## Negative-mode lipids in tear fluid of healthy mice

Tear fluid was collected from healthy mice by placing Schirmer paper strips in the lower conjunctival sac for five minutes. Lipids were extracted from the strips with methyl tert-butyl ether and methanol and profiled by C30 reverse-phase LC-MS/MS in negative ion mode. Negative mode mainly detects free fatty acids and acidic or zwitterionic phospholipids. The nonpolar meibomian lipids that dominate the tear film surface, such as wax and cholesteryl esters, are largely not captured this way.

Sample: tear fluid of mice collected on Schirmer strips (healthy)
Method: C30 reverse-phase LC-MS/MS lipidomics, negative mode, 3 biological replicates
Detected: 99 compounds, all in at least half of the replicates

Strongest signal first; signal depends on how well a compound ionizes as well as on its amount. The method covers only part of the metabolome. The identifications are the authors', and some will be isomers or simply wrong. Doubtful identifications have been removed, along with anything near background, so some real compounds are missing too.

FA 20:1
FA 18:1
PC 16:0_20:2
FA 16:1
PI 18:0_20:4
FA 20:4
FA 22:6
SM 34:1;O2
PS 18:0_18:1
PG 18:1_20:1
Cer 18:1;O2/16:0
PI 18:0_18:2
Cer 18:1;O3/16:0
Heptadecanoic acid
FA 20:2
Behenic acid
PC 18:0_18:1
LPC 18:0
FA 22:1
PI 18:0_18:1
Lauric acid
FA 18:3
PI 18:0_20:2
PE 18:0_18:2
PI 16:0_20:2
FA 24:1
PE 16:0_18:1
PC 16:0_16:1
PG 18:0_18:1
FA 22:4
Pentadecanoic acid
Hexacosanoic acid
CPA 16:0
LPC 18:1
FA 20:3
Tricosanoic acid
PC 16:0_18:0
PS 18:0_18:2
PC 18:2_18:2
PC 14:0_16:0
Lignoceric acid
PC 18:2_20:2
Cer 42:3;O2
PI 18:0_20:3
PE 16:0_18:2
PI 16:0_18:0
PI 16:0_18:2
Myristic acid
LPS 18:0
PI 16:0_20:4
LPC 18:2
Nonadecanoic acid
cPA 18:1
PC 18:0_20:3
PI 18:0_22:6
LPI 18:0
FA 14:1
Pentacosanoic acid
Cer 33:1;O3
PC 18:2_20:4
FA 15:1
FA 22:5
PS 18:1_22:0
PI 16:0_16:0
Arachidic acid
LPC 24:0
FA 19:1
FA 17:1
PE 18:1_22:6
FA 26:1
Cer 42:1;O3
PI 16:0_22:6
FA 20:5
PC 20:1_20:4
PE 18:0_20:3
PS 18:0_20:3
PI 18:0_22:4
FA 16:2
LPG 18:1
LPC 22:0
PS 18:1_20:0
Cer 40:1;O2
Cer 18:0;O2/16:0
PI 18:1_20:4
PE 16:1_18:1
PI 16:0_20:3
PE 16:1_22:6
LPG 16:0
LPI 16:0
PE 16:1_20:4
Cer 18:1;O2/24:0
Cer 44:2;O2
Cer 33:1;O2
FA 22:2
FA 24:4
LPE 22:0
FA 22:3
LPE 20:0
PE 16:0_16:0

Free fatty acids, led by 20:1 and 18:1, make up the top of the list, which partly reflects how readily they ionize in negative mode. Below them are membrane phospholipids such as arachidonoyl phosphatidylinositol and phosphatidylserine, together with ceramides and sphingomyelin. These probably come from ocular-surface epithelial cells and debris picked up by the strip. Strip collection can also carry some background from the paper itself.